## 8-HETE

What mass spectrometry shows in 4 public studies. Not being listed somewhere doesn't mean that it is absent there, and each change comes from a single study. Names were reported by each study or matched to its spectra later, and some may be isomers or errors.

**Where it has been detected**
blood serum (Mus musculus) [1 study]
microglia (Mus musculus) [1 study]
blood plasma (Mus musculus) [1 study]
bronchoalveolar lavage fluid (Mus musculus) [1 study]
bronchoalveolar lavage fluid (Mus musculus with Influenza A virus) [1 study]

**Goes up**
influenza PR8 infection, 200 PFU (day 7) vs mock — bronchoalveolar lavage fluid of C57BL/6 mice — 2.2-fold (n=10)
influenza PR8 infection (19 days) vs mock (PBS, 19 days) — bronchoalveolar lavage fluid of C57BL/6 mice — 2.3-fold (n=4)
influenza PR8 infection (6 days) vs mock (PBS, 19 days) — bronchoalveolar lavage fluid of C57BL/6 mice — 6.9-fold (n=4)
influenza PR8 infection (9 days) vs mock (PBS, 19 days) — bronchoalveolar lavage fluid of C57BL/6 mice — 8.7-fold (n=4)
influenza PR8 infection (11 days) vs mock (PBS, 19 days) — bronchoalveolar lavage fluid of C57BL/6 mice — 7.8-fold (n=4)
influenza PR8 infection (13 days) vs mock (PBS, 19 days) — bronchoalveolar lavage fluid of C57BL/6 mice — 3.9-fold (n=3)
influenza PR8 infection (day 6) vs PBS mock — bronchoalveolar lavage fluid of C57BL/6 mice — 4.9-fold (n=5)
influenza PR8 infection (day 9) vs PBS mock — bronchoalveolar lavage fluid of C57BL/6 mice — 7.3-fold (n=5)
influenza PR8 infection (day 11) vs PBS mock (day 11) — bronchoalveolar lavage fluid of C57BL/6 mice — 3.9-fold (n=5)
influenza X31 day 5 vs mock (PBS, day 13) — bronchoalveolar lavage fluid of C57BL/6 mice — 3.8-fold (n=4)
influenza X31 day 7 vs mock (PBS, day 13) — bronchoalveolar lavage fluid of C57BL/6 mice — 4.5-fold (n=4)
influenza X31 day 10 vs mock (PBS, day 13) — bronchoalveolar lavage fluid of C57BL/6 mice — 3-fold (n=4)
influenza X31 day 13 vs mock (PBS), both at day 13 — bronchoalveolar lavage fluid of C57BL/6 mice — 2.7-fold (n=4); this study has 3 more such comparisons